Finished white tea versus fresh shoots of Camellia sinensis 'Fuding Dabaicha'

White tea is made with minimal processing: the shoots are withered for a long time and then dried, without rolling or heat fixation. Here leaves withered for 36 hours at 30 °C and then dried were compared with fresh, unwithered leaves of the same harvest. Hot-water extracts were profiled by untargeted LC-MS in positive ion mode.

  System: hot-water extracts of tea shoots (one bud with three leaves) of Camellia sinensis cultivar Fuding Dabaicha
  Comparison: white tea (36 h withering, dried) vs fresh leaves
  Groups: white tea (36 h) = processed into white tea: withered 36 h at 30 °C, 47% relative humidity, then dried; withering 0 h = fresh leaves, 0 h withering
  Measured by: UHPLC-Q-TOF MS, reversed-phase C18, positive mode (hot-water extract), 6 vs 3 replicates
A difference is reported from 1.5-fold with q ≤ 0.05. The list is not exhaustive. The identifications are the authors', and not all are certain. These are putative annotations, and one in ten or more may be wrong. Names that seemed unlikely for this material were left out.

Of 77 compounds compared, 17 were higher and 18 lower in “white tea (36 h)” than in “withering 0 h”.

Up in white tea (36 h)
{"compound": "Tyrosine (tentative)", "fold": "17x", "consistent replicates": "6/6", "q": "2e-09"}
{"compound": "Theaflavin (tentative)", "fold": "15x", "consistent replicates": "6/6", "q": "3e-07"}
{"compound": "Valine (tentative)", "fold": "14x", "consistent replicates": "6/6", "q": "1e-06"}
{"compound": "Leucine (tentative)", "fold": "13x", "consistent replicates": "6/6", "q": "4e-08"}
{"compound": "Phenylalanine (tentative)", "fold": "11x", "consistent replicates": "6/6", "q": "4e-09"}
{"compound": "Lysine (tentative)", "fold": "11x", "consistent replicates": "6/6", "q": "4e-08"}
{"compound": "N-(1-Deoxy-1-fructosyl)leucine", "fold": "10x", "consistent replicates": "6/6", "q": "1e-07"}
{"compound": "Proline (tentative)", "fold": "9.7x", "consistent replicates": "6/6", "q": "5e-08"}
{"compound": "Isoleucine (tentative)", "fold": "9.1x", "consistent replicates": "6/6", "q": "4e-08"}
{"compound": "Epicatechin 3-O-(3-O-methylgallate)", "fold": "3.3x", "consistent replicates": "6/6", "q": "4e-07"}
{"compound": "Tryptophan (tentative)", "fold": "3.1x", "consistent replicates": "6/6", "q": "7e-08"}
{"compound": "Histidine (tentative)", "fold": "3x", "consistent replicates": "6/6", "q": "1e-06"}
{"compound": "Theaflavin 3,3'-digallate (tentative)", "fold": "2.8x", "consistent replicates": "6/6", "q": 0.0004}
{"compound": "Epigallocatechin 3-methylgallate", "fold": "1.7x", "consistent replicates": "6/6", "q": "3e-05"}
{"compound": "Glycerophosphocholine", "fold": "1.7x", "consistent replicates": "6/6", "q": 0.001}
{"compound": "Threonine (tentative)", "fold": "1.6x", "consistent replicates": "6/6", "q": 0.0002}
{"compound": "GABA (tentative)", "fold": "1.6x", "consistent replicates": "6/6", "q": 0.0003}

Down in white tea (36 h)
{"metabolite": "Theasinensin C", "fold": "4.2x", "consistent replicates": "6/6", "q": "5e-06"}
{"metabolite": "1-Methylxanthine", "fold": "3.5x", "consistent replicates": "3/3", "q": "1e-07"}
{"metabolite": "Galloyl glucose", "fold": "2.8x", "consistent replicates": "6/6", "q": "3e-07"}
{"metabolite": "ADP", "fold": "2.7x", "consistent replicates": "6/6", "q": "3e-05"}
{"metabolite": "Procyanidin B3", "fold": "2.7x", "consistent replicates": "6/6", "q": "1e-05"}
{"metabolite": "Gallocatechin (tentative)", "fold": "2.6x", "consistent replicates": "6/6", "q": "1e-07"}
{"metabolite": "Theasinensin F", "fold": "2.5x", "consistent replicates": "6/6", "q": 0.0003}
{"metabolite": "Procyanidin B5", "fold": "2.5x", "consistent replicates": "6/6", "q": "3e-06"}
{"metabolite": "Catechin (tentative)", "fold": "2.3x", "consistent replicates": "6/6", "q": "3e-07"}
{"metabolite": "Glutamic acid (tentative)", "fold": "2.1x", "consistent replicates": "6/6", "q": "2e-05"}
{"metabolite": "Gallocatechin gallate (tentative)", "fold": "1.9x", "consistent replicates": "6/6", "q": "2e-06"}
{"metabolite": "Epicatechin (tentative)", "fold": "1.9x", "consistent replicates": "6/6", "q": "1e-06"}
{"metabolite": "Aspartic acid (tentative)", "fold": "1.8x", "consistent replicates": "6/6", "q": "2e-05"}
{"metabolite": "Epigallocatechin (tentative)", "fold": "1.8x", "consistent replicates": "6/6", "q": "1e-05"}
{"metabolite": "Epicatechin 3-glucoside", "fold": "1.6x", "consistent replicates": "6/6", "q": 0.0005}
{"metabolite": "Procyanidin B1 (tentative)", "fold": "1.5x", "consistent replicates": "6/6", "q": 0.0007}
{"metabolite": "Adenosine (tentative)", "fold": "1.5x", "consistent replicates": "6/6", "q": "4e-05"}
{"metabolite": "Procyanidin B2 (tentative)", "fold": "1.5x", "consistent replicates": "6/6", "q": "7e-06"}

Finished white tea is markedly richer in several free amino acids, such as tyrosine, valine, leucine and phenylalanine, which rise 11- to 17-fold, and in theaflavin. It is lower in several monomeric catechins, procyanidins, theasinensins C and F, and glutamic and aspartic acid. The white tea came from a single manufacturing lot.